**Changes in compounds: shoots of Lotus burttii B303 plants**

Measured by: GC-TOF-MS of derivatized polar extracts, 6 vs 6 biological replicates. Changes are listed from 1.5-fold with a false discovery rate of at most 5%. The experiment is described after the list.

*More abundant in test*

| Compound | Fold | q |
| --- | --- | --- |
| Ascorbic acid | 4.5× | 0.001 |
| Fructose | 4.4× | 0.04 |
| Serine | 3.5× | 0.03 |
| 4-O-Methyl-myo-inositol | 2.2× | 7e-05 |
| Glycerophosphoglycerol | 2.1× | 0.001 |
| Trehalose | 2× | 7e-05 |
| Glyceric acid | 1.9× | 0.001 |
| Threonine | 1.5× | 0.002 |

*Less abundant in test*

| Molecule | Fold | q |
| --- | --- | --- |
| Glycine | 5.1× | 0.0008 |
| Malonic acid | 5× | 7e-06 |
| Fumaric acid | 4.9× | 0.0007 |
| 4-Hydroxycinnamic acid | 4.9× | 0.001 |
| Methyl glucoside | 4.4× | 0.01 |
| Succinic acid | 3.5× | 0.0009 |
| Glutamic acid | 2.4× | 6e-05 |
| 2-Isopropylmalic acid | 1.8× | 7e-05 |
| Gulonic acid | 1.6× | 0.04 |

What differed: gradual NaCl up to 150 mM vs no added salt. Young Lotus burttii plants were watered with nutrient solution containing NaCl, raised in steps to 50, 100 and then 150 mM from day 8. Control plants received no added salt. After 32 days, whole shoots of both groups were harvested and profiled by GC–MS of derivatized polar extracts. Gradual salt acclimation of this kind lets plants adjust osmotically rather than suffer acute shock.

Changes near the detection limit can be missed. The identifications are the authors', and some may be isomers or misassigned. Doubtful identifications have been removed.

Fructose, trehalose and the cyclitol 4-O-methyl-myo-inositol rise under salt, consistent with accumulation of compatible solutes. Several organic acids fall, among them malonic, fumaric and succinic acid. Glycine drops while serine and glyceric acid rise; all three are linked through photorespiration.